Negative-mode lipid profile of liver from sham-operated, vehicle-treated female mice

Livers from female mice that underwent sham surgery and received vehicle were analysed by untargeted lipidomics. These animals act as intact controls in a design that compares gonadectomized mice given sex hormones. Lipids were extracted with MTBE, separated by C18 reversed-phase chromatography, and detected in negative ion mode on an Orbitrap instrument.

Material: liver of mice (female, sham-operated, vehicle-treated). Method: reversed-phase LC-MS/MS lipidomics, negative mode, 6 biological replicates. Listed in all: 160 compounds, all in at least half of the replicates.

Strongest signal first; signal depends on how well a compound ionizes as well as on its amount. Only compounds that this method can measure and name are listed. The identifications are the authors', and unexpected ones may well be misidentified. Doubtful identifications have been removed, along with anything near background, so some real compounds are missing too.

1. PE 18:0_20:4
2. PE 16:0_22:6
3. PI 18:0_20:4
4. PE 16:0_20:4
5. PC 16:0_18:2
6. PC 16:0_20:4
7. PC 18:0_20:4
8. PE 18:1_20:4
9. PC 18:0_18:2
10. PC 16:0_18:1
11. Palmitic acid
12. PC 16:0_22:6
13. Stearic acid
14. PE 18:0_22:6
15. Cer 18:1;O2/24:1
16. PE 18:1_22:6
17. Cer 18:1;O2/23:0
18. PE 16:0_18:2
19. SM 18:1;O2/24:1
20. PE 18:0_18:2
21. Cer 18:1;O2/24:0
22. PC 18:0_22:6
23. PI 18:0_20:3
24. PC 18:1_20:4
25. CL 18:2_18:2_18:2_18:2
26. PS 18:0_20:4
27. Cer 18:1;O2/16:0
28. PI 16:0_20:4
29. PE 18:1_18:2
30. PC 18:1_18:2
31. PC 16:0_16:0
32. SM 18:1;O2/24:0
33. PC 18:0_18:1
34. Cer 18:1;O2/22:0
35. PC 18:1_22:6
36. PC 18:0_20:3
37. PS 18:0_22:6
38. SM 18:1;O2/16:0
39. SM 18:1;O2/22:0
40. PE O-16:1_20:4
41. SM 18:1;O2/23:0
42. PI 18:1_20:4
43. CL 18:1_18:2_18:2_18:2
44. PG 16:0_18:1
45. PC 16:1_18:2
46. LPC 18:0
47. PE 16:0_18:1
48. LPC 16:0
49. PG 18:0_18:2
50. PE O-18:1_20:4
51. PE 18:0_20:3
52. PI 18:0_18:2
53. PC 16:0_16:1
54. PC 16:1_20:4
55. PE 18:0_22:5
56. PS 16:0_20:4
57. PC 18:2_22:6
58. PE O-16:1_22:6
59. PI 16:0_18:2
60. PE 18:0_18:1
61. CL 18:1_18:1_18:2_18:2
62. PC 18:0_22:5
63. PC 16:0_18:0
64. PI 18:0_22:5
65. HexCer 18:1;O2/24:0
66. PE 18:0_22:4
67. PS 16:0_22:6
68. PI 18:1_18:2
69. CL 16:1_18:2_18:2_18:2
70. HexCer 18:1;O2/24:1
71. PC 17:0_20:4
72. PC 16:1_22:6
73. HexCer 18:1;O2/22:0
74. PC 17:0_18:2
75. PG 16:0_18:2
76. Cer 18:1;O2/18:0
77. PE O-18:1_22:6
78. PC 14:0_18:2
79. PI 18:0_22:6
80. SM 18:1;O2/18:0
81. PE 18:2_22:6
82. SM 18:1;O2/20:0
83. Myristic acid
84. Cer 18:0;O2/24:0
85. HexCer 18:1;O2/23:0
86. PG 18:1_22:6
87. LPE 18:0
88. PG 18:2_22:6
89. CL 16:1_18:1_18:2_18:2
90. PE 16:0_16:1
91. PG 18:1_18:2
92. Cer 18:1;O2/20:0
93. LPC 18:2
94. PC 18:0_22:4
95. HexCer 18:1;O2/16:0
96. Cer 18:0;O2/16:0
97. LPE 16:0
98. Arachidic acid
99. BA 24:1;O4;T
100. LPC 20:4
101. PC 17:0_18:1
102. PC 15:0_18:2
103. LPC 18:1
104. PS 18:0_18:1
105. CL 16:0_18:1_18:2_18:2
106. PI 16:0_22:6
107. PC O-18:1_20:4
108. PS 18:0_18:2
109. PC O-16:0_20:4
110. PC 14:0_16:0
111. PC O-16:0_16:0
112. CL 16:0_18:1_18:1_18:2
113. PC 17:0_22:6
114. PG 18:1_20:4
115. LPE 18:1
116. FA 22:4
117. Cer 18:0;O2/22:0
118. PE O-16:1_18:2
119. Heptadecanoic acid
120. LPE 20:4
121. Lignoceric acid
122. PG 18:2_18:2
123. HexCer 18:1;O2/20:0
124. LPC 22:6
125. Behenic acid
126. HexCer 18:1;O2/18:0
127. CL 18:1_18:1_18:1_18:2
128. LPI 18:0
129. PG 18:0_18:1
130. PC O-18:0_20:4
131. FA 24:1
132. PC O-16:1_20:4
133. LPE 22:6
134. Pentadecanoic acid
135. BA 24:1;O3;T
136. PI 18:0_18:1
137. FA 22:5
138. LPI 20:4
139. CL 16:0_16:1_18:1_18:2
140. LPC 20:3
141. LPC 17:0
142. PA 16:0_18:1
143. FA 20:5
144. PC O-16:0_18:2
145. LPE 18:2
146. PA 16:0_18:2
147. Cer 18:0;O2/18:0
148. LPC 16:1
149. GM3 34:1;O2
150. LPC 20:1
151. LPC 22:5
152. LPE O-18:0
153. LPE 22:4
154. LPE 16:1
155. LPI 16:0
156. LPE 22:5
157. LPC 20:2
158. LPC O-18:0
159. LPC 18:3
160. LPI 18:1

Arachidonoyl and docosahexaenoyl species of phosphatidylethanolamine, together with stearoyl-arachidonoyl phosphatidylinositol, are among the strongest signals, which is typical of hepatocyte membranes. Ceramides with very long acyl chains such as 24:1 and 23:0 are prominent, as is tetralinoleoyl cardiolipin, the main mitochondrial cardiolipin in liver. Different lipid classes ionize with different efficiency, so ranks across classes do not reflect relative amounts.